# DG 38:2

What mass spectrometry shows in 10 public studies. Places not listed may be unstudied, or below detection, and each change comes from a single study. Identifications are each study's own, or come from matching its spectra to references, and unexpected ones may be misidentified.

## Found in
  blood plasma (Homo sapiens)  2 studies
  heart left ventricle (Homo sapiens)  1 study
  breast milk (Homo sapiens)  1 study
  gastrocnemius muscle (Mus musculus)  1 study
  C2C12 cells (Mus musculus)  1 study
  heart (Mus musculus)  1 study
  liver (Mus musculus)  1 study
  brown adipose tissue (Mus musculus)  1 study

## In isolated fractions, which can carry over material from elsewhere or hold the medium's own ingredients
  hepatocytes, lipid droplets (Mus musculus)  1 study

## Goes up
  brown adipocyte-like differentiation (96 h) vs undifferentiated, wild type, in mouse C2C12 cells: 2.4-fold (n=3)

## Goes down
  Scd1 knockout vs wild type, both differentiated for 96 h, in mouse C2C12 cells: 1.7-fold (n=3)
  Scd1 knockout vs wild type, both differentiated with 10 µM oleic acid, in mouse C2C12 cells: 1.7-fold (n=3)